## TG 22:4_34:1

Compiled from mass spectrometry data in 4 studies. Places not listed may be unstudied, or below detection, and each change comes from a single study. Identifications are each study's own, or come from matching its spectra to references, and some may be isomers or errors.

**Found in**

N/TERT-1 cells (Homo sapiens) | 1 study
786-O xenograft tumor (Homo sapiens with Mus musculus) | 1 study
breast cancer cell lines (Homo sapiens) | 1 study
EO771 cells (Mus musculus) | 1 study

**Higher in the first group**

palmitoleic acid (5 µM, 2 days) vs DMSO [mouse EO771 breast cancer cells]: 3× (n=3)